# Diacylglycerol and triacylglycerol species in blood plasma of patients with severe aortic stenosis

EDTA plasma was drawn before the procedure from patients with severe calcific aortic valve stenosis who were scheduled for transcatheter aortic valve replacement. A targeted tandem mass spectrometry assay quantified individual diacylglycerol and triacylglycerol species against internal standards. Circulating triacylglycerols are carried mainly in lipoproteins, and diacylglycerols are intermediates of their synthesis and breakdown.

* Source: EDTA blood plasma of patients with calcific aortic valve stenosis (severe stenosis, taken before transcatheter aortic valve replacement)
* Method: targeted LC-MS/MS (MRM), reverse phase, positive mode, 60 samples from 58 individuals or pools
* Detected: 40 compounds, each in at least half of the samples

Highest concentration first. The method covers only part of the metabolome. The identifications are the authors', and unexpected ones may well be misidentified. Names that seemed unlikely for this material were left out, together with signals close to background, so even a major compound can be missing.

* TG 54:4
* TG 52:3
* TG 52:4
* TG 54:5
* TG 50:2
* DG 18:1_18:1
* TG 54:6
* TG 50:3
* TG 54:2: seen in 59 of 60
* TG 56:6
* DG 18:1_18:2
* TG 51:2
* TG 48:1
* DG 16:0_18:2
* TG 52:1
* TG 48:0
* DG 16:0_18:1
* DG 18:2_18:2
* TG 53:2: seen in 59 of 60
* TG 48:2
* DG 18:1_20:4
* DG 16:1_18:1
* DG 18:1_18:3
* TG 51:1
* TG 49:1
* DG 16:0_16:0
* TG 50:4
* TG 56:8
* TG 48:3
* DG 18:0_18:2
* DG 16:0_20:4
* TG 50:0
* DG 14:0_18:1
* DG 18:0_18:1
* DG 18:1_20:3
* DG 16:0_22:6
* DG 14:0_18:2
* DG 16:0_22:5
* DG 14:0_16:0
* DG 16:0_20:3

Triacylglycerols with 52 to 54 carbons and three or four double bonds, TG 54:4, TG 52:3 and TG 52:4, lead the list, which fits triacylglycerols built largely from oleate, linoleate and palmitate. Among the diacylglycerols, the species with two oleate chains and with oleate plus linoleate are the most prominent. Species with arachidonate or docosahexaenoate are lower. The 60 replicates come from 58 individuals, so some are repeat measurements.